## Serum metabolites of BALB/c mice co-housed with pet store mice versus specific pathogen-free mice (positive-ion LC-MS)

Specific pathogen-free lab mice meet few microbes and keep an immature, neonatal-like physiology. Co-housing them for four weeks with mice bought from pet stores passes on a more diverse gut microbiota and other microbes through contact and coprophagy. In the study this suppressed tumor growth, partly through a loss of Akkermansia muciniphila, a bacterium usually regarded as beneficial, and lower serum indole metabolites were linked to both. Serum from co-housed BALB/c mice was compared with serum from BALB/c mice kept under specific pathogen-free conditions, using untargeted reverse-phase LC-MS in positive ion mode.

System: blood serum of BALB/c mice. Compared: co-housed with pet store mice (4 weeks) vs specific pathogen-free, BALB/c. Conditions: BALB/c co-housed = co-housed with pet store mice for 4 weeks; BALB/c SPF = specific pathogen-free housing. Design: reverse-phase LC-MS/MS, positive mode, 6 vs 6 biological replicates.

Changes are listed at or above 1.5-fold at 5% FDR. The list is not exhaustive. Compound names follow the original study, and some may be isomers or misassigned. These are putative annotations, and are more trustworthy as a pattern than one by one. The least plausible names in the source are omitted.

Of 198 compounds compared, 8 were higher and 11 lower in “BALB/c co-housed” than in “BALB/c SPF”.

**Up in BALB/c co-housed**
Phenylacetylglycine: 3.8x, q=0.0006; CAR 12:0: 3.3x, q=0.05; Pyridoxine: 2.8x, q=0.0006; Kynurenine: 2.7x, q=0.0006; Uracil: 1.9x, q=0.05; 2-Furoylglycine: 1.8x, q=0.02; Stachydrine: 1.7x, q=0.03; CAR 18:0: 1.5x, q=0.04.

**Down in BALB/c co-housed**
Biliverdin: 3.4x, q=0.03; Indolelactic acid: 2.6x, q=0.01; Indole-3-propionic acid: 2.4x, q=0.02; Indole-3-acetic acid: 2.1x, q=0.01; FA 18:1: 2x, q=0.02; Hippuric acid: 2x, q=0.03; LPC 20:0: 1.7x, q=0.04; MG 18:2: 1.7x, q=0.03; Indole-3-carboxaldehyde: 1.6x, q=0.04; Bilirubin: 1.6x, q=0.02; Tryptophan: 1.6x, q=0.01.

Several bacterial tryptophan metabolites are lower after co-housing: indolelactic acid, indole-3-propionic acid, indole-3-acetic acid and indole-3-carboxaldehyde. Tryptophan itself is also lower. Kynurenine, made by the host, rises, consistent with tryptophan being routed away from microbial indole production toward the host kynurenine pathway.